**Metabolites annotated in serum of aged Wistar rats (HILIC LC-MS, positive ion mode)**

Male Wistar rats were kept to 21 months of age, and serum was analysed after pooling three groups. The groups had received Amalaki rasayana (a traditional Ayurvedic preparation of Indian gooseberry fruit), its ghee-and-honey vehicle, or nothing, orally for 18 months. Hydrophilic interaction chromatography was used to separate polar compounds before mass spectrometry, with putative annotation by accurate mass.

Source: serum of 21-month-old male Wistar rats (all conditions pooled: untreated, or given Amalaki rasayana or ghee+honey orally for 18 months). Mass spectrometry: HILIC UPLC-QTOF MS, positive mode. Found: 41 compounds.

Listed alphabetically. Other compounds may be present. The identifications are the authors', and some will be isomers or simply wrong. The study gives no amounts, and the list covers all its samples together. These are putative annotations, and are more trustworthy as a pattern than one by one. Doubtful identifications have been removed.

1-Methylhistidine; 3-Hydroxyanthranilic acid; Bilirubin; CAR 10:1; CAR 14:0; CAR 14:0;OH; CAR 16:0; CAR 16:0;OH; CAR 18:1; CAR 18:1;OH; CAR 4:0;OH; Cholic acid.
Docosapentaenoic acid; Glutarylcarnitine; Glycocholic acid; Ile-Val; LPC 14:1; LPC 15:0; LPC 16:0; LPC 16:1; LPC 17:0; LPC 18:0; LPC 18:1; LPC 18:2.
LPC 18:3; LPC 20:4; LPC 20:5; LPC O-16:1; LPC O-18:1; LPC P-18:1; LPE 18:2; LPE 20:4; LPE 22:6; N1-Acetylspermidine; N6-Methyllysine; Oleoyl ethanolamide.
PC 16:0_18:2; Phosphate; Stachydrine; Thymine; Uracil.

Acylcarnitines of several chain lengths, including hydroxylated forms, appear alongside many lysophosphatidylcholines, among them ether and plasmalogen species. Glycocholic and cholic acid represent bile acids. N1-acetylspermidine and 1-methylhistidine are among the smaller polar metabolites annotated.